**Spent-medium metabolites of normal, tumor and residual mouse mammary organoids**

Mammary epithelial organoids from TetO-cMYC/TetO-Neu/MMTV-rtTA mice were either left uninduced (normal) or given doxycycline to switch on the MYC and Neu oncogenes (tumor). A third set was induced and then taken off doxycycline, so that the tumor regressed and left surviving residual cells, a model of minimal residual disease. Spent medium from all three states was collected in parallel and analysed by targeted GC-MS.

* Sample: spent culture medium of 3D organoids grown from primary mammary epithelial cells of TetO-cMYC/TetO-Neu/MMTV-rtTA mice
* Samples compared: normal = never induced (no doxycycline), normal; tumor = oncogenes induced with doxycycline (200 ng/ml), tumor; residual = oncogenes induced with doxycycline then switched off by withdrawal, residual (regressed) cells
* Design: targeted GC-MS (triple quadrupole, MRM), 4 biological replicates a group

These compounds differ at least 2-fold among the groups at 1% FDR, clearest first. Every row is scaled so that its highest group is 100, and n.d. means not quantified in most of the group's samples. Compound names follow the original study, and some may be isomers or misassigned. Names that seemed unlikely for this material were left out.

* Glucose — normal = 100, tumor = 2, residual = 10
* Phenylalanine — normal = 100, tumor = 30, residual = 70
* Lactic acid — normal = 19, tumor = 100, residual = 81
* Methionine — normal = 100, tumor = 26, residual = 72
* Alanine — normal = 33, tumor = 100, residual = 50
* Succinic acid — normal = 31, tumor = 100, residual = 40
* Serine — normal = 100, tumor = 41, residual = 50
* Aspartic acid — normal = 100, tumor = 48, residual = 20
* Proline — normal = 40, tumor = 100, residual = 76
* Ornithine — normal = 34, tumor = 100, residual = 86
* Putrescine — normal = 32, tumor = 100, residual = 71
* Urea — normal = 39, tumor = 100, residual = 93
* Fumaric acid — normal = 46, tumor = 100, residual = 42

Glucose is highest in medium from normal organoids and strongly depleted in tumor medium. Lactic acid peaks in tumor medium, and residual medium comes close, which points to raised glycolysis. Ornithine, urea, putrescine and proline also peak in tumor medium with residual close behind. Medium values were not normalised to cell number, and tumor organoids contain more proliferating cells.